## TG 17:1_34:3

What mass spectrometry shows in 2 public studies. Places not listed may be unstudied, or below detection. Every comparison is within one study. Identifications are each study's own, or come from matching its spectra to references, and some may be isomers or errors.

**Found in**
blood serum (Homo sapiens) [1 study]
blood plasma (Homo sapiens) [1 study]

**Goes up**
6 months after COVID-19 hospitalization vs healthy controls — EDTA blood plasma of adults — 1.7× (n=28)